Gly-Leu

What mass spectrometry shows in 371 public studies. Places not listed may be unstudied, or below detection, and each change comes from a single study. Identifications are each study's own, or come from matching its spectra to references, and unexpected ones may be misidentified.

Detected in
  feces (Mus musculus) [40 studies]
  feces (Homo sapiens) [30 studies]
  liver (Mus musculus) [15 studies]
  colon contents (Mus musculus) [11 studies]
  cecal contents (Mus musculus) [10 studies]
  rumen fluid (Bos taurus) [6 studies]
  cecal contents (Gallus gallus) [6 studies]
  blood serum (Homo sapiens) [6 studies]
  blood serum (Mus musculus) [6 studies]
  saliva (Homo sapiens) [5 studies]
  intestinal contents (Mus musculus) [5 studies]
  cecal contents (Rattus norvegicus) [5 studies]
  blood plasma (Homo sapiens) [4 studies]
  colon (Mus musculus) [4 studies]
  blood serum (Bos taurus) [3 studies]
  brain (Mus musculus) [3 studies]
  feces (Rattus norvegicus) [3 studies]
  blood serum (Sus scrofa) [3 studies]
  leaf (Arabidopsis thaliana) [2 studies]
  cultured cells (Bacillus siamensis) [2 studies]
  feces (Bos taurus) [2 studies]
  blood plasma (Bos taurus) [2 studies]
  rectal contents (Bos taurus) [2 studies]
  intestinal contents (Cyprinus carpio) [2 studies]
  root (Glycine max) [2 studies]
  HEK293 cells (Homo sapiens) [2 studies]
  urine (Homo sapiens) [2 studies]
  intestinal contents (Larimichthys crocea) [2 studies]
  heart (Mus musculus) [2 studies]
  tumor-associated macrophages (Mus musculus) [2 studies]
  hepatocellular carcinoma (Mus musculus) [2 studies]
  hippocampus (Mus musculus) [2 studies]
  quadriceps muscle (Mus musculus) [2 studies]
  liver (Oncorhynchus mykiss) [2 studies]
  esophagus (Rattus norvegicus) [2 studies]
  blood serum (Rattus norvegicus) [2 studies]
  cultured cells (Saccharomyces cerevisiae) [2 studies]
  Sertoli cells (Sus scrofa) [2 studies]
  cultured cells (Acidithiobacillus ferrooxidans) [1 study]
  intestinal contents (Acrossocheilus fasciatus) [1 study]
  salivary gland (Aedes aegypti) [1 study]
  skin (Ahaetulla prasina) [1 study]
  cultured cells (Alexandrium pacificum) [1 study]
  seed (Amaranthus caudatus) [1 study]
  seed (Amaranthus cruentus) [1 study]
  seed (Amaranthus hypochondriacus) [1 study]
  jejunal contents (Anas platyrhynchos) [1 study]
  feces (Andrias davidianus) [1 study]
  larva (Anisakis simplex) [1 study]
  hindgut (Apis mellifera) [1 study]
  liver (Aquarana catesbeiana) [1 study]
  leaf (Arabidopsis thaliana with Botrytis cinerea) [1 study]
  whole plant (Arabidopsis thaliana) [1 study]
  leaf (Arabidopsis thaliana with Pseudomonas syringae) [1 study]
  mycelium (Aspergillus fumigatus) [1 study]
  polyp (Aurelia coerulea) [1 study]
  polyp (Aurelia coerulea with Bacillus paramycoides) [1 study]
  fruiting body (Auricularia heimuer) [1 study]
  cultured cells (Auxenochlorella pyrenoidosa) [1 study]
  taproot (Beta vulgaris) [1 study]
  hemolymph (Bombus terrestris) [1 study]
  midgut (Bombyx mori) [1 study]
  whole organism (Bombyx mori) [1 study]
  whole larva (Bombyx mori) [1 study]
  lung (Bos grunniens) [1 study]
  liver (Bos grunniens) [1 study]
  rumen fluid (Bos grunniens) [1 study]
  jejunum (Bos grunniens) [1 study]
  jejunum (Bos grunniens with Escherichia coli) [1 study]
  jejunum (Bos grunniens with Escherichia coli with Pediococcus pentosaceus) [1 study]
  liver (Bos taurus) [1 study]
  jejunal contents (Bos taurus) [1 study]
  colostrum (Bos taurus) [1 study]
  copepodite (Calanus helgolandicus with Calanus finmarchicus) [1 study]
  skeletal muscle (Capra hircus) [1 study]
  testis (Capra hircus) [1 study]
  rectal contents (Capra hircus) [1 study]
  rumen fluid (Capra hircus) [1 study]
  feces (Capra hircus) [1 study]
  ovary (Capra hircus) [1 study]
  uterus (Capra hircus) [1 study]
  antler tip mesenchyme (Cervus nippon) [1 study]
  cultured cells (Chlorella) [1 study]
  cultured cells (Chlorella sp.) [1 study]
  hindgut (Cyprinus carpio) [1 study]
  hindgut (Cyprinus carpio with Aeromonas hydrophila) [1 study]
  mycelium (Cytospora chrysosperma) [1 study]
  larva (Danio rerio) [1 study]
  mycelium (Diaporthe nobilis with Bacillus velezensis) [1 study]
  bulbil (Dioscorea polystachya) [1 study]
  whole body (Drosophila melanogaster) [1 study]
  head (Drosophila melanogaster) [1 study]
  gut (Eisenia fetida) [1 study]
  brain (Eleutheronema tetradactylum) [1 study]
  intestine (Eleutheronema tetradactylum) [1 study]
  liver (Eleutheronema tetradactylum) [1 study]
  hepatopancreas (Eriocheir sinensis) [1 study]
  feces (Felis catus) [1 study]
  mycelium (Fusarium oxysporum) [1 study]
  blood plasma (Gallus gallus) [1 study]
  blood plasma (Gallus gallus with Mycoplasma synoviae) [1 study]
  cecum (Gallus gallus) [1 study]
  subcutaneous adipose tissue (Gallus gallus domesticus) [1 study]
  mycelium (Glomerella cingulata) [1 study]
  leaf (Glycine max) [1 study]
  seed (Glycine max) [1 study]
  stem (Glycine max) [1 study]
  cultured cells (Hannaella zeae) [1 study]
  HONE-1 cells (Homo sapiens) [1 study]
  vagina (Homo sapiens) [1 study]
  HCT116 cells (Homo sapiens) [1 study]
  bronchoalveolar lavage fluid (Homo sapiens) [1 study]
  colostrum (Homo sapiens) [1 study]
  diabetic foot ulcer (Homo sapiens with Staphylococcus aureus) [1 study]
  left atrial appendage (Homo sapiens) [1 study]
  breast milk (Homo sapiens) [1 study]
  kidney (Homo sapiens) [1 study]
  podocytes (Homo sapiens) [1 study]
  AGS cells (Homo sapiens with Helicobacter pylori) [1 study]
  AGS cells (Homo sapiens with Helicobacter pylori with Latilactobacillus sakei) [1 study]
  AGS cells (Homo sapiens) [1 study]
  corneal epithelial cells (Homo sapiens) [1 study]
  corneal epithelial cells (Homo sapiens with Panax notoginseng) [1 study]
  A2780/DDP cells (Homo sapiens) [1 study]
  bronchial epithelial lining fluid (Homo sapiens) [1 study]
  Ramos cells (Homo sapiens) [1 study]
  PC-3M cells (Homo sapiens) [1 study]
  skin (Homo sapiens) [1 study]
  patient-derived xenograft tumor (Homo sapiens with Mus musculus) [1 study]
  breast tumor (Homo sapiens) [1 study]
  meconium (Homo sapiens) [1 study]
  leukocytes (Homo sapiens) [1 study]
  MCF-7 cells (Homo sapiens) [1 study]
  MDA-MB-231 cells (Homo sapiens) [1 study]
  glioblastoma xenograft (Homo sapiens with Mus musculus) [1 study]
  H9 embryonic stem cells (Homo sapiens) [1 study]
  THP-1 cells (Homo sapiens) [1 study]
  Panc 10.05 cells (Homo sapiens) [1 study]
  ISE6 cells (Ixodes scapularis) [1 study]
  ISE6 cells (Ixodes scapularis with Anaplasma phagocytophilum) [1 study]
  ISE6 cells (Ixodes scapularis with Borrelia burgdorferi) [1 study]
  ISE6 cells (Ixodes scapularis with Rickettsia buchneri) [1 study]
  mycelium (Kitasatospora aureofaciens) [1 study]
  cultured cells (Klebsiella pneumoniae) [1 study]
  forewing (Lycorma delicatula) [1 study]
  hemolymph (Macrobrachium rosenbergii) [1 study]
  feces (Manis javanica with Manis pentadactyla) [1 study]
  seed (Medicago truncatula) [1 study]
  intestinal contents (Micropterus salmoides) [1 study]
  chondrocytes (Mus musculus) [1 study]
  duodenal contents (Mus musculus) [1 study]
  jejunal contents (Mus musculus) [1 study]
  ileal contents (Mus musculus) [1 study]
  feces (Mus musculus with Romboutsia ilealis) [1 study]
  B16 cells (Mus musculus) [1 study]
  femur (Mus musculus) [1 study]
  feces (Mus musculus with Rhizopus microsporus) [1 study]
  RAW264.7 cells (Mus musculus) [1 study]
  jejunum (Mus musculus) [1 study]
  medial prefrontal cortex (Mus musculus) [1 study]
  frontal lobe (Mus musculus) [1 study]
  feces (Mus musculus with Limosilactobacillus fermentum) [1 study]
  gastrocnemius muscle (Mus musculus) [1 study]
  intestine (Mus musculus) [1 study]
  CD4+ T cells (Mus musculus) [1 study]
  subcutaneous adipose tissue (Mus musculus) [1 study]
  colonic contents (Mus musculus) [1 study]
  gut contents (Mus musculus) [1 study]
  intestinal contents (Mus musculus with Escherichia coli) [1 study]
  stomach (Mus musculus) [1 study]
  NIH-3T3 cells (Mus musculus) [1 study]
  skeletal muscle (Mus musculus) [1 study]
  embryonic stem cells (Mus musculus) [1 study]
  placenta (Mus musculus) [1 study]
  embryonic fibroblasts (Mus musculus) [1 study]
  peritoneal macrophages (Mus musculus) [1 study]
  striatum (Mus musculus) [1 study]
  leaf (Nicotiana tabacum with Bacillus velezensis) [1 study]
  leaf (Nicotiana tabacum) [1 study]
  cultured cells (Nostoc sp.) [1 study]
  blood serum (Oreochromis niloticus) [1 study]
  blood plasma (Oryctolagus cuniculus) [1 study]
  longissimus dorsi muscle (Oryctolagus cuniculus) [1 study]
  abdominal aorta (Oryctolagus cuniculus) [1 study]
  leaf sheath (Oryza sativa) [1 study]
  seedling shoot (Oryza sativa) [1 study]
  rumen fluid (Ovis aries) [1 study]
  longissimus dorsi muscle (Ovis aries) [1 study]
  colonic contents (Ovis aries) [1 study]
  feces (Ovis aries) [1 study]
  feces (Panthera tigris altaica) [1 study]
  cultured cells (Pasteurella multocida) [1 study]
  hepatopancreas (Penaeus vannamei) [1 study]
  mycelium (Penicillium italicum) [1 study]
  hemolymph (Plagiodera versicolora) [1 study]
  fruiting body (Pleurotus geesteranus) [1 study]
  cultured cells (Proteus mirabilis) [1 study]
  cultured cells (Pseudomonas protegens) [1 study]
  cultured cells (Pseudomonas umsongensis) [1 study]
  colon (Rattus norvegicus) [1 study]
  kidney (Rattus norvegicus) [1 study]
  myocardium (Rattus norvegicus) [1 study]
  intestinal contents (Rattus norvegicus) [1 study]
  urine (Rattus norvegicus) [1 study]
  liver (Rattus norvegicus) [1 study]
  feces (Rhinolophus ferrumequinum) [1 study]
  intestine (Seriola dumerili) [1 study]
  midgut (Sesamia inferens) [1 study]
  leaf (Solanum lycopersicum) [1 study]
  fruit (Solanum lycopersicum) [1 study]
  tuber (Solanum tuberosum) [1 study]
  cultured cells (Streptomyces clavuligerus) [1 study]
  cultured cells (Streptomyces coelicolor) [1 study]
  immature Sertoli cells (Sus scrofa) [1 study]
  feces (Sus scrofa) [1 study]
  biceps femoris muscle (Sus scrofa) [1 study]
  colon contents (Sus scrofa) [1 study]
  jejunum (Sus scrofa) [1 study]
  placenta (Sus scrofa) [1 study]
  milk (Sus scrofa) [1 study]
  longissimus dorsi muscle (Sus scrofa) [1 study]
  heart (Sus scrofa) [1 study]
  jejunal contents (Sus scrofa) [1 study]
  feces (Taeniopygia guttata) [1 study]
  pupa (Telenomus remus) [1 study]
  feces (Trachemys scripta elegans) [1 study]
  mycelium (Verticillium dahliae) [1 study]
  cane (Vitis vinifera) [1 study]
  fermented mung bean sour liquid (microbial community with Vigna radiata) [1 study]
  compost (microbial community) [1 study]
  aerobic granular sludge (microbial community) [1 study]
  cultured cells (microbial community) [1 study]
  facial skin (microbial community with Mus musculus) [1 study]
  rhizosphere soil (microbial community with Zea mays) [1 study]
  compost (microbial community with Agaricus bisporus) [1 study]
  fermented soybean (microbial community with Glycine max) [1 study]
  fermented vegetable (microbial community with Brassica napus with Allium chrysanthum) [1 study]
  hindgut (microbial community with Bombus terrestris) [1 study]

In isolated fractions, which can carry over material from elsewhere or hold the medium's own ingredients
  cultured cells, culture medium (Saccharomyces cerevisiae) [2 studies]
  cultured cells, culture medium (Akkermansia muciniphila) [1 study]
  cultured cells, culture medium (Bacillus subtilis) [1 study]
  duodenum, mucus (Camelus bactrianus) [1 study]
  jejunum, mucus (Camelus bactrianus) [1 study]
  ileum, mucus (Camelus bactrianus) [1 study]
  flower, culture medium (Dendrobium officinale) [1 study]
  cultured cells, culture medium (Enterococcus faecalis) [1 study]
  cultured cells, culture medium (Enterococcus faecium) [1 study]
  cultured cells, culture medium (Escherichia coli) [1 study]
  root, root exudates (Glycine max) [1 study]
  gastric cancer organoids, culture medium (Homo sapiens) [1 study]
  Caco-2 cells, culture medium (Homo sapiens) [1 study]
  cultured cells, culture medium (Lactobacillus fermentum) [1 study]
  cultured cells, culture medium (Morganella morganii) [1 study]
  cultured cells, culture medium (Pseudarthrobacter oxydans) [1 study]
  cultured cells, culture medium (Saccharomyces cerevisiae with Weissella confusa) [1 study]
  cultured cells, extracellular vesicles (Shewanella oneidensis) [1 study]
  cultured cells, culture medium (Weissella confusa) [1 study]
  synthetic bacterial community culture, culture medium (microbial community) [1 study]
  gut microbiome culture, culture medium (microbial community) [1 study]

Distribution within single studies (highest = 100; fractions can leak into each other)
  Camelus bactrianus: duodenum mucus 100, ileum mucus 7, jejunum mucus 5

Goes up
  LPS+OVA airway inflammation vs PBS control, females — caecal contents of juvenile BALB/c mice — 2.2x (n=5)
  low florfenicol vs none, both with PLA microplastics — Auxenochlorella pyrenoidosa cells from 60-day co-cultures with lake-water bacteria — 2x (n=3)
  Pkm2 knockout (4-hydroxytamoxifen-induced Cre-ER) vs wild type — immortalized mouse embryonic fibroblasts (Pkm2 floxed, Cre-ER) — 2.4x (n=4)
  24 h vs 1 h of fermentation — mung bean sour liquid, a traditionally fermented food — 2.3x (n=6)
  day 5 pre-fermentation vs day 0 steamed beans — black soybeans during Sojae Semen Praeparatum fermentation — 9.4x (n=3)
  day 20 post-fermentation vs day 0 steamed beans — black soybeans during Sojae Semen Praeparatum fermentation — 43x (n=3)
  fermentation day 5 vs day 0 — Huang Suan fermented vegetable made from young rapeseed pods and Allium chrysanthum — 1.7x (n=3)
  fermentation day 10 vs day 0 — Huang Suan fermented vegetable made from young rapeseed pods and Allium chrysanthum — 1.7x (n=3)
  fermentation day 15 vs day 0 — Huang Suan fermented vegetable made from young rapeseed pods and Allium chrysanthum — 1.9x (n=3)
  fermentation day 20 vs day 0 — Huang Suan fermented vegetable made from young rapeseed pods and Allium chrysanthum — 1.7x (n=3)
  Rosenbergiella nectarea mono-colonization vs germ-free — hemolymph of third-instar Plagiodera versicolora larvae — 1.6x (n=3)
  ccRCC tumour vs adjacent normal kidney — surgically resected human kidney tissue from clear cell renal cell carcinoma patients — 1.6x (n=11)
  virulent Psm ES4326 vs mock infiltration (48 h), local leaves — infiltrated local rosette leaves of 4-5-week-old Arabidopsis thaliana Col-0 plants — 22x (n=6)
  Btg2 knockout vs wild type, both after hepatic ischemia-reperfusion — liver of mice after hepatic ischemia-reperfusion — 1.9x (n=5)
  PDAC tumor vs non-tumor pancreatic tissue — pancreatic tissue from patients with pancreatic ductal adenocarcinoma — 2x (n=33)
  clenbuterol (5 days) vs regular water, both 60 min after i.p. glucose — quadriceps muscle of adult male C57BL/6NTac mice — 1.8x (n=7)
  high sugar diet (7 days) vs control diet, both fasted — bodies (thorax and abdomen) of adult male Drosophila melanogaster (w1118CS) — 2.4x (n=5)
  high sugar diet (7 days) vs control diet, both refed with glucose — bodies (thorax and abdomen) of adult male Drosophila melanogaster (w1118CS) — 2.2x (n=5)

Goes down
  A. muciniphila and L. johnsonii extracellular vesicles vs none, both with ochratoxin A — blood serum of male C57BL/6 mice — 3.3x (n=6)
  critical vs asymptomatic COVID-19 — serum of adult COVID-19 patients without major comorbidities — 2.9x (n=5)
  fatal vs asymptomatic COVID-19 — serum of adult COVID-19 patients without major comorbidities — 2.4x (n=16)
  expansion stage (115 days) vs initiation stage (70 days) — bulbils of field-grown Tiegun yam (Dioscorea polystachya) — 2x (n=6)
  Envigo (hyperparasitemia-susceptible) vs Jackson (resistant) vendor mice — cecal content of 7-week-old female C57BL/6 mice — 2.1x (n=6)
  Sphingomonas paucimobilis-conditioned vs uninoculated LB medium — LB broth culture supernatant for Sphingomonas paucimobilis — 29x (n=3)
  capsaicin (4 weeks) vs placebo — feces of specific pathogen-free mice — 2.7x (n=6)
  podophyllotoxin (20 mg/kg/day) vs control — kidney of Sprague-Dawley rats — 1.6x (n=7)
  L4 larvae (from dolphin) vs L3 larvae (from hake) — whole larvae of the parasitic nematode Anisakis simplex — 66x (n=4)
  KMT9α siRNA knockdown vs control siRNA (72 h) — human PC-3M prostate cancer cells — 3.3x (n=6)
  M1 polarization with LPS ± IFN-γ (12 h) vs unpolarized, both after GABA — thioglycolate-elicited peritoneal macrophages of mice, adherence-purified in culture — 3.5x (n=6)
  acute wound edge day 1 vs unwounded skin — skin biopsies from the lower leg of older human adults — 1.7x (n=13)
  acute wound edge day 7 vs unwounded skin — skin biopsies from the lower leg of older human adults — 1.8x (n=13)

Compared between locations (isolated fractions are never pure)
  colonic vs duodenal contents, control mice — Mus musculus — 2.8x lower (n=6)
  ileal vs duodenal Peyer's patches — Camelus bactrianus mucus — 13x lower (n=6)
  jejunal vs duodenal Peyer's patches — Camelus bactrianus mucus — 15x lower (n=6)